Title: O-Succinylhomoserine

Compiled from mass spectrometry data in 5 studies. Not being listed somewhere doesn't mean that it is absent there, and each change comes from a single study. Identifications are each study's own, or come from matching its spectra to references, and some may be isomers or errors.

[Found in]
- feces (Mus musculus)  2 studies
- cultured cells (Acidithiobacillus ferrooxidans)  1 study
- cultured cells (Escherichia coli)  1 study
- cultured cells (Roseovarius nubinhibens)  1 study

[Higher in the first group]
- fumarate vs glucose as carbon source [Escherichia coli K-12 cells grown in shake flasks]: 1.6x (n=3)
- succinate vs glucose as carbon source [Escherichia coli K-12 cells grown in shake flasks]: 20x (n=3)

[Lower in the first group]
- arsenic stress vs no arsenic [Acidithiobacillus ferrooxidans BY-3 cells grown in 9K medium]: 18x (n=3)
- stationary phase (1 d) vs exponential phase, on glucose [Escherichia coli K-12 cells grown in shake flasks]: 6.7x (n=3)
- stationary phase (3 d) vs exponential phase, on glucose [Escherichia coli K-12 cells grown in shake flasks]: 8.8x (n=3)